Title: Acetaminophen sulfate

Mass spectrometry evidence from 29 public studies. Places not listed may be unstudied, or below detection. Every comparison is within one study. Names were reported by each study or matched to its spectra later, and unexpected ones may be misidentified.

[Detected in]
• blood plasma (Homo sapiens) [14 studies]
• blood serum (Homo sapiens) [6 studies]
• urine (Homo sapiens) [4 studies]
• feces (Homo sapiens) [2 studies]
• colostrum (Homo sapiens) [1 study]
• blood (Homo sapiens) [1 study]

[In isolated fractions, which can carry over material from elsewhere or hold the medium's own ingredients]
• urine, extracellular vesicles (Homo sapiens) [1 study]

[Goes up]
• human EDTA blood plasma from adults in HLA-identical sibling stem cell transplant pairs; transplant recipients at acute GVHD onset vs healthy sibling donors: 13-fold (n=26)